Polar anionic metabolites in Thalassiosira pseudonana grown with ample cobalamin under low light

Cultures of the marine diatom Thalassiosira pseudonana CCMP1335, which needs external vitamin B12 (cobalamin) for its methionine synthase, were grown in cobalamin-replete medium at low light. Exponential-phase cells were collected on filters and extracted into polar and non-polar phases. The polar phase was analysed by HILIC LC-MS in negative ion mode for a small panel of standard-confirmed compounds.

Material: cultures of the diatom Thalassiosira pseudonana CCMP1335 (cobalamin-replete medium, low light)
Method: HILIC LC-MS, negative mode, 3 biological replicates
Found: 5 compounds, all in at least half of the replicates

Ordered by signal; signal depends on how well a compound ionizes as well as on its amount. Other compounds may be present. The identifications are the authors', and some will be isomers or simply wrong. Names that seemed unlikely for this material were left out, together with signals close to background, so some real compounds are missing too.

rank	molecule
1	AMP
2	Glucose 1-phosphate
3	Succinic acid
4	UDP-N-acetylglucosamine
5	UDP-glucose

These compounds are core central-metabolism intermediates: a nucleotide, a hexose phosphate, a TCA-cycle acid and two UDP-sugars used in glycan and cell-wall synthesis. Signal intensity in electrospray depends strongly on each compound's ionization, so the order among different compounds is only a rough guide to their relative amounts.